Title: TG 16:0_18:1_18:3

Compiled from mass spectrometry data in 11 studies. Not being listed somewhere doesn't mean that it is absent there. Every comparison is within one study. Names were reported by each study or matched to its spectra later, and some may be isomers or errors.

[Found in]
liver (Mus musculus)  4 studies
wing (Bombyx mori)  1 study
cultured cells (Emiliania huxleyi)  1 study
cultured cells (Emiliania huxleyi with Emiliania huxleyi virus)  1 study
breast milk (Homo sapiens)  1 study
blood serum (Homo sapiens)  1 study
blood plasma (Homo sapiens)  1 study
renal proximal tubule cells (Mus musculus)  1 study

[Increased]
interscapular brown adipose tissue of mice | high-MUFA diet vs low-fat diet, both under cold exposure with calorie restriction | 2.4-fold (n=5)
liver of mice | methionine-choline deficient diet vs control diet | 2.4-fold (n=6)